# Liver lipids of high-fat-fed Sprague Dawley rats after two weeks of the mitochondrial uncoupler OPC-163493 at 4 mg/kg/day

Sprague Dawley rats on a 60% fat diet received OPC-163493 or vehicle by mouth daily for two weeks after two weeks of pre-feeding, and liver lipids were then measured. OPC-163493 uncouples mitochondrial respiration from ATP synthesis, wasting calories as heat, and after oral dosing it is found mainly in the liver and kidneys. The targeted flow-injection kit used reports lipids by class and summed chain composition, without resolving isomers.

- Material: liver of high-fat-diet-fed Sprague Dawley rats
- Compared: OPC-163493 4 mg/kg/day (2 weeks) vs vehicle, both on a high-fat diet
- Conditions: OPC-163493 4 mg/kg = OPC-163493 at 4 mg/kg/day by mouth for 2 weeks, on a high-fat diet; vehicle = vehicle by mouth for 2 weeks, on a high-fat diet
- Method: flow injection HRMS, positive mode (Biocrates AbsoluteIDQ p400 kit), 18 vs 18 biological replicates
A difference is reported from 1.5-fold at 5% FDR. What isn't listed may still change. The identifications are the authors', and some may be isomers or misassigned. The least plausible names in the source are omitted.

Of 72 compounds tested, none was higher and 10 lower in “OPC-163493 4 mg/kg” than in “vehicle”.

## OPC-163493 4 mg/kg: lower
{"molecule": "TG 52:3", "fold": "2.9×", "same_direction_in": "17/18"}
{"molecule": "TG 52:4", "fold": "2.7×", "same_direction_in": "17/18"}
{"molecule": "CE 16:0", "fold": "2.4×", "same_direction_in": "13/13"}
{"molecule": "TG 54:4", "fold": "2.2×", "same_direction_in": "15/18"}
{"molecule": "TG 54:5", "fold": "2.2×", "same_direction_in": "16/18"}
{"molecule": "TG 50:1", "fold": "2.1×", "same_direction_in": "15/16"}
{"molecule": "TG 54:6", "fold": "2.1×", "same_direction_in": "15/18"}
{"molecule": "TG 50:3", "fold": "1.7×", "same_direction_in": "7/8"}
{"molecule": "CE 20:4", "fold": "1.7×", "same_direction_in": "14/16"}
{"molecule": "CE 18:3", "fold": "1.7×", "same_direction_in": "10/10"}

The lipids that fell were triglycerides and cholesteryl esters, the storage forms of fatty acids and cholesterol. Among them, 52- and 54-carbon triglycerides fell about two- to threefold, and cholesteryl palmitate (CE 16:0) fell about 2.4-fold.